# Untargeted negative-mode metabolites in blood serum of healthy adults

Fasting serum from healthy adult controls was profiled by untargeted reverse-phase liquid chromatography with time-of-flight mass spectrometry in negative ionisation mode. These controls were recruited alongside patients with irritable bowel syndrome at Chinese medicine clinics in Hong Kong. Negative mode favours acidic and sulfated compounds such as organic acids, fatty acids and steroid sulfates.

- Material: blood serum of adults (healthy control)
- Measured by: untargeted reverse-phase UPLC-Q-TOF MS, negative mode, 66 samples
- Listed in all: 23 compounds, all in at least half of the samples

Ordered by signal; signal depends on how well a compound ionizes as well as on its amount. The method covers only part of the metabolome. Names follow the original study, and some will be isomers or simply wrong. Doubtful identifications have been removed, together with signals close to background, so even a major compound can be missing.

- p-Cresol sulfate
- Dehydroepiandrosterone sulfate
- Uric acid
- Androsterone sulfate
- Lactic acid
- Stearic acid
- Indoxyl sulfate
- Glutamine
- Taurine
- Linoleic acid
- Histidine
- Oleic acid
- Dodecanedioic acid
- Hippuric acid
- S1P
- Sebacic acid
- Palmitic acid
- Valine
- 2-Hydroxyisocaproic acid
- 3-Methyl-2-oxobutanoic acid
- Leucine or Isoleucine
- Threonine
- Arachidonic acid

Sulfated compounds lead the list, including the gut-microbe-derived solutes p-cresol sulfate and indoxyl sulfate and the adrenal steroid sulfates DHEA sulfate and androsterone sulfate. Long-chain fatty acids and amino acids also appear.